Title: TG 20:1_32:2

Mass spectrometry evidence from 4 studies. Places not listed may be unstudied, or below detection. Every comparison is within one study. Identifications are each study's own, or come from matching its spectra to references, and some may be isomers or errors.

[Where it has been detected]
- N/TERT-1 cells (Homo sapiens)  1 study
- blood serum (Homo sapiens)  1 study
- breast cancer cell lines (Homo sapiens)  1 study
- EO771 cells (Mus musculus)  1 study

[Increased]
- mouse EO771 breast cancer cells | palmitoleic acid (5 µM, 2 days) vs DMSO | 120x (n=3)